**TG 18:1_38:5**

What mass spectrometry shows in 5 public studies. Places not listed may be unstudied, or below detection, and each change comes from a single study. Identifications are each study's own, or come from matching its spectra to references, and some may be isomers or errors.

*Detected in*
786-O xenograft tumor (Homo sapiens with Mus musculus) — 1 study
blood serum (Homo sapiens) — 1 study
blood plasma (Homo sapiens) — 1 study
breast cancer cell lines (Homo sapiens) — 1 study
EO771 cells (Mus musculus) — 1 study

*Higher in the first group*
mouse EO771 breast cancer cells; palmitoleic acid (5 µM, 2 days) vs DMSO: 3.4x (n=3)